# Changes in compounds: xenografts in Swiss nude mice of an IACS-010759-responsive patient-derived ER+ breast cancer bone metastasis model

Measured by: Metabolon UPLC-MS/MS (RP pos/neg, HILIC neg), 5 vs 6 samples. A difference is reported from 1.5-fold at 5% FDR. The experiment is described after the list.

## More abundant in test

| molecule | factor | consistent replicates |
| --- | --- | --- |
| 2,3-Dihydroxy-2-methylbutanoic acid | 14x | 5/5 |
| CAR 18:1;OH | 4.4x | 5/5 |
| CAR 4:0;OH | 4x | 5/5 |
| CAR 16:0;OH | 3.9x | 5/5 |
| 3-Hydroxymyristic acid | 3.6x | 5/5 |
| 3-Hydroxydodecanoic acid | 3.6x | 5/5 |
| CAR 10:0;OH | 3.2x | 5/5 |
| CAR 8:0;OH | 2.6x | 5/5 |
| FA 10:1 | 2.6x | 5/5 |
| Tiglylcarnitine | 1.7x | 5/5 |
| 2-Aminoadipic acid | 1.7x | 5/5 |
| CAR 2:0 | 1.6x | 5/5 |

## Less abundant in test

| name | factor | consistent replicates |
| --- | --- | --- |
| Sedoheptulose | 4.2x | 5/5 |
| Dimethylmalonic acid | 3.6x | 3/3 |
| N-Acetylputrescine | 3.5x | 5/5 |
| Putrescine | 3.2x | 5/5 |
| Succinic acid | 2.6x | 5/5 |
| UDP-glucose | 2.4x | 5/5 |
| 4-Acetamidobutanoic acid | 2.3x | 5/5 |
| CAR 6:0 | 2.2x | 5/5 |
| CAR 4:0 | 2x | 5/5 |
| CAR 10:1 | 1.8x | 5/5 |
| beta-Citrylglutamic acid | 1.7x | 5/5 |
| Dimethylglycine | 1.7x | 5/5 |
| UDP-galactose | 1.7x | 5/5 |

What differed: IACS-010759 vs untreated, IACS-responsive PDX. A patient-derived xenograft of an oestrogen-receptor-positive breast cancer bone metastasis, grown in nude mice, was treated orally with IACS-010759 or left untreated, and tumours were profiled by untargeted LC-MS/MS. IACS-010759 inhibits complex I of the respiratory chain, which reoxidises mitochondrial NADH. This model responds to the drug with tumour regression.

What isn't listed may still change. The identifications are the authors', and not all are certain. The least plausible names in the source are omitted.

Many of the metabolites that rose are 3-hydroxylated acylcarnitines and 3-hydroxy fatty acids of several chain lengths. These are beta-oxidation intermediates whose further oxidation needs NAD+, which fits a block in NADH reoxidation. Treated tumours were shrinking, so part of the change may reflect a shift in tissue composition, including more mouse stroma.